**Pro-Glu**

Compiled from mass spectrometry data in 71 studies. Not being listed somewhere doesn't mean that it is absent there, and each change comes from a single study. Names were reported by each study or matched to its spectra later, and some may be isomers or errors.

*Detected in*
- feces (Homo sapiens); 8 studies
- feces (Mus musculus); 7 studies
- cecal contents (Mus musculus); 3 studies
- saliva (Homo sapiens); 2 studies
- liver (Mus musculus); 2 studies
- longissimus dorsi muscle (Ovis aries); 2 studies
- cultured cells (Staphylococcus aureus); 2 studies
- intestinal contents (Acrossocheilus fasciatus); 1 study
- salivary gland (Aedes aegypti); 1 study
- cultured cells (Aeromonas veronii); 1 study
- fruiting body (Auricularia heimuer); 1 study
- leaf (Avena sativa); 1 study
- whole larva (Bombyx mori); 1 study
- rumen fluid (Bos taurus); 1 study
- seed (Chenopodium formosanum); 1 study
- seed (Chenopodium quinoa); 1 study
- cultured cells (Chlorella); 1 study
- intestine (Ctenopharyngodon idella); 1 study
- intestinal contents (Cyprinus carpio); 1 study
- larva (Danio rerio); 1 study
- lung (Gallus gallus); 1 study
- lung (Gallus gallus with Avian orthoavulavirus 1); 1 study
- cecal contents (Gallus gallus); 1 study
- HL-60 cells (Homo sapiens); 1 study
- blood plasma (Homo sapiens); 1 study
- urine (Homo sapiens); 1 study
- HEK293 cells (Homo sapiens); 1 study
- stomach (Homo sapiens); 1 study
- A549 cells (Homo sapiens); 1 study
- A549 cells (Homo sapiens with Alphainfluenzavirus influenzae); 1 study
- A2780/DDP cells (Homo sapiens); 1 study
- blood serum (Homo sapiens); 1 study
- colorectum (Homo sapiens); 1 study
- intestinal contents (Micropterus salmoides); 1 study
- cecal contents (Mus musculus with Clostridioides difficile); 1 study
- blood serum (Mus musculus); 1 study
- colon contents (Mus musculus); 1 study
- hepatocellular carcinoma (Mus musculus); 1 study
- 4T1 tumor (Mus musculus); 1 study
- colon (Mus musculus); 1 study
- feces (Mus musculus with Saccharomyces boulardii); 1 study
- gut contents (Mus musculus); 1 study
- intestinal contents (Mus musculus); 1 study
- intestinal contents (Mus musculus with Escherichia coli); 1 study
- RAW264.7 cells (Mus musculus); 1 study
- bone marrow-derived macrophages (Mus musculus); 1 study
- gill (Penaeus vannamei); 1 study
- hemolymph (Plagiodera versicolora); 1 study
- colon (Rattus norvegicus); 1 study
- cecal contents (Rattus norvegicus); 1 study
- cultured cells (Salmonella enterica); 1 study

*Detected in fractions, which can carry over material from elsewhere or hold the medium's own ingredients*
- cultured cells, extracellular vesicles (Alicyclobacillus acidoterrestris); 1 study
- cultured cells, culture medium (Enterococcus faecium); 1 study
- hepatocytes, culture medium (Homo sapiens); 1 study
- cultured cells, culture medium (Lacticaseibacillus rhamnosus); 1 study
- cultured cells, culture medium (Limosilactobacillus fermentum); 1 study
- cultured cells, culture medium (Rhizopus microsporus); 1 study
- cultured cells, culture medium (Saccharomyces cerevisiae); 1 study
- cultured cells, extracellular vesicles (Shewanella oneidensis); 1 study

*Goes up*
- citZ deletion vs none, both in citB transposon mutant [Staphylococcus aureus Newman cells grown 12 h in TSB]: 1.6x (n=6)
- ccpE deletion vs none, both in citB transposon mutant [Staphylococcus aureus Newman cells grown 12 h in TSB]: 1.6x (n=6)

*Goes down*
- influenza A H1N1 (WSN) infection vs mock [human A549 lung adenocarcinoma cells]: 1.7x (n=6)
- early supplementary milk replacer vs sow's milk only [jejunal contents of 21-day-old Bamei suckling piglets]: 1.8x (n=17)